# PC O-16:1_22:6

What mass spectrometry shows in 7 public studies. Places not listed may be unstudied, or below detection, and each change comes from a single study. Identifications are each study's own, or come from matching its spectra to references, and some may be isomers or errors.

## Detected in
* blood serum (Homo sapiens)	2 studies
* colon (Mus musculus)	1 study
* heart (Mus musculus)	1 study
* kidney (Mus musculus)	1 study
* blood plasma (Mus musculus)	1 study
* blood serum (Mus musculus)	1 study